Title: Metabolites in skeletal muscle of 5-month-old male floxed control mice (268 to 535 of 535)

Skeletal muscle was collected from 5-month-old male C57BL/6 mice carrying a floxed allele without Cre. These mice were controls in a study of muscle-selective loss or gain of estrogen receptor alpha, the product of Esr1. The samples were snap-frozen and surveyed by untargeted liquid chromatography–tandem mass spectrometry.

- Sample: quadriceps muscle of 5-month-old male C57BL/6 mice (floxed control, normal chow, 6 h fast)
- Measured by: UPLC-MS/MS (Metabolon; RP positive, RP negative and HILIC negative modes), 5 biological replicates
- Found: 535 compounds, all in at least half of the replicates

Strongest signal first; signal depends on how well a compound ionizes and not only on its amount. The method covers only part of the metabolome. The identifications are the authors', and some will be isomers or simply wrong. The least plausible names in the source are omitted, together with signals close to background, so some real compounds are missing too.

4-Hydroxynonenal glutathione; Glycerophosphoethanolamine; PE P-18:1/18:2 (tentative); Spermidine; N-Acetylmethionine sulfoxide; Arabonic acid or Xylonic acid; Deoxycytidine; N-Acetylmethionine; Sarcosine; N-Acetylthreonine; PE P-16:0/18:2 (tentative); LPC 16:0 (tentative); 4-Guanidinobutanoic acid; 2-Hydroxy-3-methylbutyric acid; Cer 38:1;O2 (tentative).
PE 18:2_18:2 (tentative); Mead acid; Glucose 6-phosphate; LPS 16:0 (tentative); 4-Hydroxybutyric acid; Nonadecanoic acid; Glycerophosphoinositol (tentative); Homocitrulline; UDP-glucuronic acid; MG 14:0; LPC 18:3 (tentative); LPE P-18:1 (tentative); LPE P-18:0 (tentative); CAR 3:0;DC; Mannose.
AMP; SM 41:2;O2 (tentative); 2-Aminoadipic acid; SM 39:1;O2 (tentative); PG 16:0_16:0; Glutaric acid; Nicotinamide N-oxide; Methylguanidine; Stearoyl ethanolamide; Ribonic acid; Guanidinoethyl sulfonate; N-Methylproline; 3-Hydroxystearic acid; N-Methylalanine; Cer 18:0;O2/16:0.
LPI 20:4 (tentative); CAR 10:1: seen in 4 of 5; Adenosine; 3-Ureidopropionic acid; Phosphoethanolamine; Guanosine; 2-Oxoglutaric acid; Cysteine-glutathione disulfide; Fructose; Pyridoxamine 5'-phosphate; DG 30:1 (tentative); FA 22:1; Palmitoylethanolamide; N-Acetylglutamine; Tauromuricholic acid.
Phenol sulfate; 7-Hydroxycholesterol; 3-Hydroxybutyric acid; N-Stearoyltaurine; SM 38:0;O2 (tentative); SM 18:0;O2/22:0 (tentative); N-Oleoyl taurine; N-Acetylcarnosine; LPG 16:0 (tentative); Cholest-4-en-3-one; 4-Hydroxyphenyllactic acid; 12-HETE; LPE 20:4 (tentative); Cysteine; 2-Hydroxystearic acid.
Stearidonic acid; DG 32:1 (tentative); 2-Hydroxybutyric acid or 2-Hydroxyisobutyric acid; 3-Hydroxy-3-methylglutaric acid; Oleoyl ethanolamide; 2-Hydroxyadipic acid; 3-Hydroxydodecanoic acid; FA 12:1; PE 16:0_16:0 (tentative); Tiglylcarnitine; Pyroglutamine (tentative): seen in 4 of 5; CDP-choline; Cer 18:2;O2/22:0 (tentative); Orotidine; S-Adenosylhomocysteine.
N1-Methyl-2-pyridone-5-carboxamide; FAD; UDP-glucose; PC P-16:0/16:1 (tentative); N-Glycolylneuraminic acid; p-Cresol sulfate; Pyruvic acid; Phenylacetylglycine; S-Adenosylmethionine; 12,13-DiHOME; Gluconic acid; DG 14:0_16:0; LPE 18:0 (tentative); UDP-N-acetylglucosamine or UDP-N-acetylgalactosamine; 17-Methylstearic acid.
Glycerol 3-phosphate; HexCer 18:1;O2/16:0; LacCer 18:1;O2/18:0 (tentative); Arabitol or Xylitol; SM 18:1;O2/14:0 or SM 16:1;O2/16:0 (tentative); CAR 22:0 (tentative); MG 22:6; Mannose 6-phosphate; Sphinganine; Imidazolepropionic acid; Taurocholic acid; SM 33:1;O2 (tentative); LPC 20:4 (tentative); LPI 16:0; Thymidine.
Pseudouridine; N-Acetylglutamic acid; Sphingadienine (tentative); Uracil; Homoarginine; 3-Hydroxydecanoic acid; Hexose diphosphate; Argininosuccinic acid; N-Monomethylarginine; Maleic acid; 7-Methylguanine; LPG 18:2 (tentative); Pyridoxal 5'-phosphate; Ethylmalonic acid; Pro-Gly.
Indoxyl sulfate; Imidazolelactic acid; Val-Gly; 2-Hydroxyglutaric acid; Pimelic acid; Azelaic acid; Phe-Gly; SM 39:2;O2 (tentative); Adenosine 3',5'-diphosphate; N-Formylanthranilic acid; 9,10-DiHOME; Ile-Gly; 15-HETE; Galactosylhydroxylysine; N1-Acetylspermidine.
Ribitol; CAR 24:1 (tentative); 14-HDoHE or 17-HDoHE; MG 22:6 (tentative); 1-Methyladenosine: seen in 4 of 5; LPG 18:1 (tentative); Thiamine; FA 22:2; UDP-galactose; N-Acetylasparagine; Methylmalonic acid: seen in 4 of 5; Inositol 1-phosphate; 2-Hydroxydecanoic acid; CMP-N-acetylneuraminic acid; Uric acid.
Orotic acid; N-Acetylalanine; CDP-ethanolamine; Pyridoxal; Kynurenine; N-Acetylarginine; 3-Hydroxyisobutyric acid; Gly-Leu; 3-Methylcytidine; Deoxyuridine; 3-Hydroxyisovaleric acid; Guanine; Hippuric acid; Cer 32:1;O2 (tentative); 3-Hydroxyoctanoic acid.
Hexanoylglycine; AICAR; N-Acetylglucosamine or N-Acetylgalactosamine; Linoleoyl ethanolamide; Campesterol; LPI 18:1 (tentative); SM 18:2;O2/23:1 (tentative); 12-HHTrE; N-Formylmethionine; Carboxyethyl-GABA; Oleoylcholine; Chiro-inositol; Methyl phosphate; Maltotetraose; Cystine.
PRPP; Nicotinamide riboside: seen in 4 of 5; CAR 24:0 (tentative); Phe-Ala; 3-Hydroxyhexanoic acid; CAR 4:0;DC; LPC 24:0: seen in 4 of 5; LPS 18:1; dTMP; 2-Aminooctanoic acid: seen in 4 of 5; Adenosine 2'-phosphate; p-Cresol glucuronide (tentative); Pantetheine 4'-phosphate; Palmitoylcholine: seen in 4 of 5; Sebacic acid.
Thioproline; Galactose 1-phosphate; 6-Phosphogluconic acid; Deoxycholic acid: seen in 4 of 5; Ribulose or Xylulose; LPG 18:0; Equol sulfate; SM 38:2;O2 (tentative): seen in 3 of 5; Tyr-Gly; N-Acetylphenylalanine; beta-Muricholic acid; 8-Hydroxyoctanoic acid; NAD+; Gly-Val; N-Acetylhistidine: seen in 4 of 5.
gamma-Glu-Thr; Thiamine pyrophosphate; S-Methylcysteine: seen in 3 of 5; N6-Acetyllysine; Corticosterone: seen in 4 of 5; Isovalerylglycine; Leu-Gly; 2-Methylcitric acid or Homocitric acid; N-Acetylglucosaminylasparagine: seen in 4 of 5; C-Glycosyltryptophan; MG 20:3: seen in 4 of 5; Indole-3-propionic acid: seen in 4 of 5; MG 18:3: seen in 3 of 5; gamma-Glu-Val: seen in 4 of 5; Dihydroxyacetone phosphate.
N-Acetylleucine; gamma-Glu-Leu; N-Acetylglucosamine 1-phosphate: seen in 4 of 5; Val-Leu: seen in 4 of 5; FMN; Thiamine monophosphate; Pyridoxamine: seen in 4 of 5; 3'-AMP; Phenyllactic acid: seen in 3 of 5; Imidazoleacetic acid: seen in 3 of 5; 2'-O-Methylcytidine: seen in 3 of 5; Cytosine: seen in 3 of 5; Cinnamoylglycine; Putrescine: seen in 3 of 5; Argininic acid (tentative): seen in 3 of 5.
1-Methylimidazoleacetic acid: seen in 3 of 5; 2-Hydroxyisocaproic acid: seen in 4 of 5; Ophthalmic acid: seen in 3 of 5; 4-Ethylphenyl sulfate: seen in 4 of 5; Taurodeoxycholic acid: seen in 4 of 5; Maltohexaose: seen in 4 of 5; Trp-Gly: seen in 4 of 5; Xanthosine: seen in 3 of 5; 4-Pyridoxic acid: seen in 4 of 5; beta-Citrylglutamic acid: seen in 4 of 5; Sucrose: seen in 3 of 5; Deoxyinosine: seen in 4 of 5; Biopterin: seen in 3 of 5.